Rhizosphere soil metabolites of Vernicia fordii plantations under severe versus mild karst rocky desertification

Tung tree (Vernicia fordii) plantations in karst western Hunan were sampled in plots graded as severely or mildly rocky-desertified, a classification based on bedrock exposure, vegetation cover and soil depth. Rhizosphere soil pooled from three trees per plot was analysed by untargeted reverse-phase LC-MS in negative ion mode. Because desertification grade is a property of the site, the two groups also differ in location, soil depth and surrounding vegetation.

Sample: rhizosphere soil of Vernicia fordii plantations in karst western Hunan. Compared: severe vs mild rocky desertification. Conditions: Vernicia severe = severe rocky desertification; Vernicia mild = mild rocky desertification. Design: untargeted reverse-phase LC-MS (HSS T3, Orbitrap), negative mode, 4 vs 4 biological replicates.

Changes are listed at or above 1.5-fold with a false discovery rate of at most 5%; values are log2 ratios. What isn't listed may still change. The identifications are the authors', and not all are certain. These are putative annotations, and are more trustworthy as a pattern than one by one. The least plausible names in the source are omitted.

Of 10 compounds tested, 1 was higher and none lower in “Vernicia severe” than in “Vernicia mild”.

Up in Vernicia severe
molecule	log2_fold_change	consistent_replicates
alpha-Linolenic acid	+0.8	4/4

Alpha-linolenic acid is moderately higher under severe desertification. The higher level is not seen in Toona sinensis soil at the severe grade, so it should not be read as a general response to desertification.